## Chloroplast pigments in unpollinated ovaries of the tomato procera mutant versus wild type, two days after anthesis

procera is a Micro-Tom tomato mutant carrying a loss-of-function mutation in the DELLA protein that normally restrains gibberellin signalling, so it responds to gibberellin constitutively and sets fruit without pollination. Unpollinated ovaries of the mutant and of wild type were collected two days after anthesis, and their pigments were measured by HPLC with photodiode-array detection.

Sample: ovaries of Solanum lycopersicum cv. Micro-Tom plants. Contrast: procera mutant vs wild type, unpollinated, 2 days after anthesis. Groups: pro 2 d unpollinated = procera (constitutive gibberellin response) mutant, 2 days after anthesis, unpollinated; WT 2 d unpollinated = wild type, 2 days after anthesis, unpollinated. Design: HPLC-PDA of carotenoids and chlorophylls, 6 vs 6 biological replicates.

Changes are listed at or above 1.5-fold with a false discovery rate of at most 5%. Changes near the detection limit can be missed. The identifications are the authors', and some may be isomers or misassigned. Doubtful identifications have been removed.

Of 6 compounds compared, none was higher and 3 lower in “pro 2 d unpollinated” than in “WT 2 d unpollinated”.

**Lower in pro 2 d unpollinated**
Chlorophyll b: 1.8-fold, 6/6 agree, q=3e-06; Lutein: 1.6-fold, 6/6 agree, q=3e-06; Chlorophyll a: 1.6-fold, 6/6 agree, q=3e-06.

Chlorophylls a and b and lutein are lower in the mutant, much as they are in pollinated wild-type ovaries, consistent with the mutant ovaries already undergoing pollination-independent fruit set. Values are per amount of tissue, so dilution by growth is a likely contributor.